**TG 18:0_18:1_20:0**

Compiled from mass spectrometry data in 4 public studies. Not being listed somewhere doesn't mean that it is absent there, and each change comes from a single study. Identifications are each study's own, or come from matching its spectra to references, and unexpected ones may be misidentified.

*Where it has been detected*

* seed (Arabidopsis thaliana) | 1 study
* seed (Coffea arabica) | 1 study
* blood serum (Homo sapiens) | 1 study
* heart (Mus musculus) | 1 study